# Women's plasma two hours after a 50 g whey protein isolate drink versus water: positive-mode HILIC LC-MS

This cross-over dietary study gave fasted women with prediabetes a 280 ml drink of water or of cow's milk whey protein isolate at two doses, and collected plasma at baseline and at intervals up to four hours. Whey protein delivers a rapid load of amino acids, especially the branched-chain amino acids, into the circulation and promotes insulin release. The comparison shown is plasma taken two hours after the 50 g drink against plasma taken two hours after water.

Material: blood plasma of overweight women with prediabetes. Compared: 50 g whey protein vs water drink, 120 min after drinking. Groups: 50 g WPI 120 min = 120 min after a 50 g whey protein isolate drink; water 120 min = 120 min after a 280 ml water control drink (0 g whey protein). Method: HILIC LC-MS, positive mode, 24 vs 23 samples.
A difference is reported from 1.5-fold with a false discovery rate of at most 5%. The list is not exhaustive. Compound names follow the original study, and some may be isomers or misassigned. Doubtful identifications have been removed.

Of 20 compounds compared, 7 were higher and none lower in “50 g WPI 120 min” than in “water 120 min”.

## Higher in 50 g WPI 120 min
  2-Aminoadipic acid  10-fold, 24/24 agree
  Isoleucine  4.8-fold, 24/24 agree
  Lysine  4.4-fold, 24/24 agree
  Tryptophan  3.3-fold, 24/24 agree
  Methionine sulfoxide  3.3-fold, 23/24 agree
  Methionine  3.3-fold, 24/24 agree
  Tyrosine  3.2-fold, 24/24 agree

The largest increase is in 2-aminoadipic acid, an intermediate of lysine catabolism, and lysine itself also rose strongly, which points to breakdown of the absorbed lysine. Isoleucine, tryptophan, methionine and tyrosine are also higher, consistent with amino acids entering the blood from the digested protein.